## Arg-Ser

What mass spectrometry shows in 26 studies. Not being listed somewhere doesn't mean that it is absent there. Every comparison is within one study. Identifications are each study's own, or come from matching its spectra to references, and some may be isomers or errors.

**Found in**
feces (Mus musculus)  4 studies
feces (Homo sapiens)  3 studies
liver (Mus musculus)  3 studies
intestinal contents (Acrossocheilus fasciatus)  1 study
whole larva (Bombyx mori)  1 study
blood serum (Bos taurus)  1 study
cultured cells (Chlorella)  1 study
cecal contents (Gallus gallus)  1 study
cecum (Gallus gallus)  1 study
liver (Gallus gallus)  1 study
leaf (Glycine max)  1 study
root (Glycine max)  1 study
seed (Glycine max)  1 study
stem (Glycine max)  1 study
myometrium (Homo sapiens)  1 study
HK-2 cells (Homo sapiens)  1 study
semen (Homo sapiens)  1 study
blood serum (Mus musculus)  1 study
heart left ventricle (Mus musculus)  1 study
feces (Mus musculus with Rhizopus microsporus)  1 study
hepatocellular carcinoma (Mus musculus)  1 study
intestine (Mus musculus)  1 study
stomach (Mus musculus)  1 study

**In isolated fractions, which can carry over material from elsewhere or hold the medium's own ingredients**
cultured cells, culture medium (Enterococcus faecium)  1 study
culture medium (Escherichia coli)  1 study
cultured cells, culture medium (Streptomyces sp. HU2014)  1 study

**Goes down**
left ventricular myocardium of male C57BL/6J mice | myocardial ischemia-reperfusion (infarct border zone) vs sham | 2.1x (n=8)